# Metabolites of Bacillus siamensis LSZ23 cells grown without straw (negative ion mode)

Bacillus siamensis LSZ23 is a soil bacterium that secretes cellulases and can break down crop straw. Here the strain was grown in a control culture without straw, and the cells were harvested at peak cellulase (CMCase) activity. They were washed in cold buffer, then extracted in cold methanol–water and profiled by untargeted liquid chromatography–mass spectrometry in negative ion mode.

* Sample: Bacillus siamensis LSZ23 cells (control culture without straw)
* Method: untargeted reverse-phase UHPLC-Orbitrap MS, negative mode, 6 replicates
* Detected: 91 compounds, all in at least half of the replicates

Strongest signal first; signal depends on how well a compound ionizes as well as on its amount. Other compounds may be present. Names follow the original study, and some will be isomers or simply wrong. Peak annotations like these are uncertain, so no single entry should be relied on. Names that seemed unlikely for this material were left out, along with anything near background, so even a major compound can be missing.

{"rank": 1, "compound": "Surfactin C2"}
{"rank": 2, "compound": "PG 15:0_15:0"}
{"rank": 3, "compound": "Glu-Ala"}
{"rank": 4, "compound": "Glu-Glu"}
{"rank": 5, "compound": "Xanthine"}
{"rank": 6, "compound": "LPG 17:0"}
{"rank": 7, "compound": "O-Acetylserine"}
{"rank": 8, "compound": "LPE 15:0"}
{"rank": 9, "compound": "3-Phosphoglyceric acid"}
{"rank": 10, "compound": "UDP-N-acetylmuramic acid"}
{"rank": 11, "compound": "Tyrosine"}
{"rank": 12, "compound": "Glucose"}
{"rank": 13, "compound": "LPG 16:0"}
{"rank": 14, "compound": "8-Amino-7-oxononanoic acid"}
{"rank": 15, "compound": "Hypoxanthine"}
{"rank": 16, "compound": "Pantothenic acid"}
{"rank": 17, "compound": "N-Acetylglutamic acid"}
{"rank": 18, "compound": "Xanthosine"}
{"rank": 19, "compound": "3-Methyl-2-oxovaleric acid"}
{"rank": 20, "compound": "Glycerol 3-phosphate"}
{"rank": 21, "compound": "FAD"}
{"rank": 22, "compound": "Diaminopimelic acid"}
{"rank": 23, "compound": "Leu-Glu"}
{"rank": 24, "compound": "Tryptophan"}
{"rank": 25, "compound": "Asp-Ala"}
{"rank": 26, "compound": "Malic acid"}
{"rank": 27, "compound": "Glu-Asn"}
{"rank": 28, "compound": "dGMP"}
{"rank": 29, "compound": "UMP"}
{"rank": 30, "compound": "Ketoleucine"}
{"rank": 31, "compound": "Thr-Asp"}
{"rank": 32, "compound": "Pseudouridine"}
{"rank": 33, "compound": "Asp-Glu"}
{"rank": 34, "compound": "Leu-Asp"}
{"rank": 35, "compound": "Glucose 6-phosphate"}
{"rank": 36, "compound": "2-Hydroxyglutaric acid"}
{"rank": 37, "compound": "Isocitric acid"}
{"rank": 38, "compound": "Glu-Thr"}
{"rank": 39, "compound": "Val-Glu"}
{"rank": 40, "compound": "Succinic acid"}
{"rank": 41, "compound": "6-Phosphogluconic acid"}
{"rank": 42, "compound": "Citrulline"}
{"rank": 43, "compound": "Gly-Ile"}
{"rank": 44, "compound": "Ile-Glu"}
{"rank": 45, "compound": "N-Formylmethionine"}
{"rank": 46, "compound": "NAD+"}
{"rank": 47, "compound": "Phosphoenolpyruvic acid"}
{"rank": 48, "compound": "Threonine"}
{"rank": 49, "compound": "Ala-Ile"}
{"rank": 50, "compound": "Thr-Ile"}
{"rank": 51, "compound": "Cytidine 3'-monophosphate"}
{"rank": 52, "compound": "Guanosine"}
{"rank": 53, "compound": "Pro-Ile"}
{"rank": 54, "compound": "Glyceric acid"}
{"rank": 55, "compound": "Tyr-Glu"}
{"rank": 56, "compound": "Gln-Ile"}
{"rank": 57, "compound": "Leu-Ser"}
{"rank": 58, "compound": "Phenyllactic acid"}
{"rank": 59, "compound": "Asp-Ser"}
{"rank": 60, "compound": "Gly-Trp"}
{"rank": 61, "compound": "Asn-Ile"}
{"rank": 62, "compound": "Gly-Phe"}
{"rank": 63, "compound": "Val-Ile"}
{"rank": 64, "compound": "Leu-Leu"}
{"rank": 65, "compound": "Leu-Met"}
{"rank": 66, "compound": "LPE 17:0"}
{"rank": 67, "compound": "Leu-Ile"}
{"rank": 68, "compound": "Aspartic acid"}
{"rank": 69, "compound": "Gln-Val"}
{"rank": 70, "compound": "Acetyl-CoA"}
{"rank": 71, "compound": "Trp-Asp"}
{"rank": 72, "compound": "Phe-Thr"}
{"rank": 73, "compound": "Riboflavin"}
{"rank": 74, "compound": "Val-Asn"}
{"rank": 75, "compound": "Leu-Val"}
{"rank": 76, "compound": "Trp-Glu"}
{"rank": 77, "compound": "Leu-Ala"}
{"rank": 78, "compound": "Asn-Phe"}
{"rank": 79, "compound": "Phe-Glu"}
{"rank": 80, "compound": "Leu-Lys"}
{"rank": 81, "compound": "Ile-Ile"}
{"rank": 82, "compound": "Argininosuccinic acid"}
{"rank": 83, "compound": "Ser-Val"}
{"rank": 84, "compound": "Cyclo(Pro-Tyr)"}
{"rank": 85, "compound": "Val-Tyr"}
{"rank": 86, "compound": "Trp-Thr"}
{"rank": 87, "compound": "Thr-Val"}
{"rank": 88, "compound": "Tyr-Tyr"}
{"rank": 89, "compound": "Glu-Met"}
{"rank": 90, "compound": "Thr-Met"}
{"rank": 91, "compound": "Phe-Asn"}

The lipopeptide surfactin, a biosurfactant typical of Bacillus, leads the list, alongside phosphatidylglycerol and lysophospholipids with odd-numbered 15:0 and 17:0 chains, as expected for Bacillus membranes rich in branched-chain fatty acids. Peptidoglycan building blocks such as UDP-N-acetylmuramic acid and diaminopimelic acid are present, as are many dipeptides. Surfactin is mostly secreted, so its strength here may partly reflect material still bound to the washed cells, and signal intensities are not directly comparable between different compounds.